## Ethyl beta-D-glucopyranoside

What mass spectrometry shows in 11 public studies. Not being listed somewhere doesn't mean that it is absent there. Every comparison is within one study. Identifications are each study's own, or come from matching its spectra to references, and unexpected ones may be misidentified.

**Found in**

* blood plasma (Homo sapiens) | 5 studies
* blood serum (Homo sapiens) | 2 studies
* urine (Homo sapiens) | 1 study
* colostrum (Homo sapiens) | 1 study
* breast milk (Homo sapiens) | 1 study
* skin (Homo sapiens) | 1 study
* breast tumor (Homo sapiens) | 1 study
* patient-derived xenograft tumor (Homo sapiens with Mus musculus) | 1 study

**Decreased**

* urine (spot and 24-h) of adults in an inpatient feeding trial | ultra-processed diet vs unprocessed diet (2 weeks each, crossover) | 2.6-fold (n=20)